**Polar primary metabolites detected in dry seeds and germinating seedlings of Arabidopsis thaliana Col-0**

Dry seeds of Arabidopsis thaliana Col-0 were sampled, along with seeds germinating and seedlings establishing on half-strength MS medium from 24 to 72 hours after imbibition. Over this window the seed loses desiccation tolerance as the radicle emerges and growth resumes. Polar metabolites were extracted from ground material and profiled by gas chromatography-mass spectrometry after methoximation and trimethylsilylation. The list gives the compounds identified across all stages together, without amounts.

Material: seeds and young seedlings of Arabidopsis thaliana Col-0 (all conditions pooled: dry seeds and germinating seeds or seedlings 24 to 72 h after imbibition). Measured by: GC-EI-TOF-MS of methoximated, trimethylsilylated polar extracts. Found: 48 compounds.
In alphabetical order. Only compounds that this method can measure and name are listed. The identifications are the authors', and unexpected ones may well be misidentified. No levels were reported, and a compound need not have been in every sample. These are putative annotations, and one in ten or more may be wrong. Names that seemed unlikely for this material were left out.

  1,5-Anhydroglucitol
  2-Hydroxyglutaric acid
  2-Oxoglutaric acid
  3-Phosphoglyceric acid
  Arabinose
  Arabitol
  Azelaic acid
  Benzoic acid
  Citric acid
  Erythronic acid
  Fructose
  Fructose 6-phosphate
  Fumaric acid
  Galactinol
  Gluconic acid
  Gluconolactone
  Glucose
  Glucose 6-phosphate
  Glyceric acid
  Glycerol 3-phosphate
  Glycolic acid
  Indole-3-acetonitrile
  Inositol phosphate
  Lactic acid
  Malic acid
  Malonic acid
  Maltose
  Mannose 6-phosphate
  myo-Inositol
  Nicotinic acid
  Phosphate
  Protocatechuic acid
  Putrescine
  Pyrophosphate
  Pyruvic acid
  Raffinose
  Rhamnose
  Ribonic acid
  Succinic acid
  Sucrose
  Syringic acid
  Threitol
  Threonic acid
  trans-Sinapic acid
  Uracil
  Uric acid
  Vanillic acid
  Xylose

The list is mostly central carbon metabolism: sugars and sugar phosphates, glycolytic and TCA-cycle organic acids, and phosphate. Raffinose and galactinol appear alongside sucrose; raffinose, made from sucrose with galactinol as galactosyl donor, accumulates during seed maturation. Several phenolic acids are also present, including sinapic, syringic, vanillic and protocatechuic acids. Because dry seeds and seedlings are pooled, the list cannot show which stage holds which compound.